**Human plasma 60 minutes after a 50 g whey protein drink versus water, positive-mode HILIC metabolomics**

In a randomized cross-over study, women with prediabetes drank either water or a beverage of cow's milk whey protein isolate after an overnight fast, and their plasma was sampled repeatedly over four hours. Whey protein is quickly digested, supplies large amounts of essential and branched-chain amino acids, and acts as an insulin secretagogue. This comparison sets plasma drawn 60 minutes after the high 50 g dose against plasma drawn at the same time after water.

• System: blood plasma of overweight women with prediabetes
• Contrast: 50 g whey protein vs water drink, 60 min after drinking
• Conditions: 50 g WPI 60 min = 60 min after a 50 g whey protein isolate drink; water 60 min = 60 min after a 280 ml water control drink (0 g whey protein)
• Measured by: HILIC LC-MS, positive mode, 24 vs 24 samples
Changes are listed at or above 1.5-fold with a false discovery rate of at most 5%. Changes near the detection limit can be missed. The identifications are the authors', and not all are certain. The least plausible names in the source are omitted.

Of 20 compounds compared, 7 were higher and none lower in “50 g WPI 60 min” than in “water 60 min”.

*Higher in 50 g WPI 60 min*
Isoleucine: 4.1x, 24/24 agree; 2-Aminoadipic acid: 3.7x, 24/24 agree; Methionine sulfoxide: 2.9x, 22/24 agree; Methionine: 2.8x, 24/24 agree; Tryptophan: 2.6x, 24/24 agree; Tyrosine: 2.5x, 24/24 agree; Phenylalanine: 2.1x, 24/24 agree.

Essential amino acids dominate the increases, including isoleucine, methionine, tryptophan and phenylalanine, along with tyrosine. 2-Aminoadipic acid is an intermediate of lysine breakdown, so its rise plausibly follows the lysine load from whey. Methionine sulfoxide can partly arise from oxidation of methionine during sample handling, so its increase may simply track methionine.